# SM 18:0;O2/22:0

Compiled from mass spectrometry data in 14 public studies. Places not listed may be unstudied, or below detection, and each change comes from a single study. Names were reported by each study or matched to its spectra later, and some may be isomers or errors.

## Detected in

* blood plasma (Homo sapiens)  6 studies
* blood serum (Mus musculus)  2 studies
* blood (Homo sapiens)  1 study
* Ramos cells (Homo sapiens)  1 study
* feces (Homo sapiens)  1 study
* blood plasma (Mus musculus)  1 study
* epididymal white adipose tissue (Mus musculus)  1 study
* liver (Mus musculus)  1 study
* visceral white adipose tissue (Mus musculus)  1 study
* embryonic stem cells (Mus musculus)  1 study
* blood serum (Rattus norvegicus)  1 study
* heart (Sus scrofa)  1 study